# Ile-His

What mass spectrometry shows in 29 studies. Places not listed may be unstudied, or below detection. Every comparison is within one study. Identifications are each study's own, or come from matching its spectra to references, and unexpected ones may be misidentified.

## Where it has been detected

- feces (Homo sapiens)	2 studies
- cecal contents (Mus musculus)	2 studies
- intestinal contents (Acrossocheilus fasciatus)	1 study
- cultured cells (Alexandrium pacificum)	1 study
- whole body (Anopheles coluzzii with Plasmodium falciparum)	1 study
- fruiting body (Auricularia heimuer)	1 study
- cultured cells (Chromochloris zofingiensis)	1 study
- intestine (Ctenopharyngodon idella)	1 study
- intestinal contents (Cyprinus carpio)	1 study
- cecal contents (Gallus gallus)	1 study
- liver (Homo sapiens)	1 study
- saliva (Homo sapiens)	1 study
- semen (Homo sapiens)	1 study
- intestinal contents (Micropterus salmoides)	1 study
- colon contents (Mus musculus)	1 study
- heart left ventricle (Mus musculus)	1 study
- liver (Mus musculus)	1 study
- hepatocellular carcinoma (Mus musculus)	1 study
- longissimus dorsi muscle (Oryctolagus cuniculus)	1 study
- longissimus dorsi muscle (Ovis aries)	1 study
- rhizome (Paris fargesii)	1 study
- rhizome (Paris forrestii)	1 study
- rhizome (Paris polyphylla var. yunnanensis)	1 study
- feces (Rattus norvegicus)	1 study
- intestinal contents (Siniperca chuatsi)	1 study
- mycelium (Verticillium dahliae)	1 study

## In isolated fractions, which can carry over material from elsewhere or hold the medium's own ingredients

- cell suspension culture, soluble fraction (Arabidopsis thaliana)	1 study
- cultured cells, culture medium (Enterococcus faecium)	1 study
- cultured cells, culture medium (Limosilactobacillus fermentum)	1 study

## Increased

- Malus hupehensis leaf extract (1.68 g/kg, 10 days) vs saline, both with carbon tetrachloride-induced liver injury [liver of male C57BL/6J mice]: 2× (n=7)

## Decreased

- myocardial ischemia-reperfusion (infarct border zone) vs sham [left ventricular myocardium of male C57BL/6J mice]: 1.8× (n=8)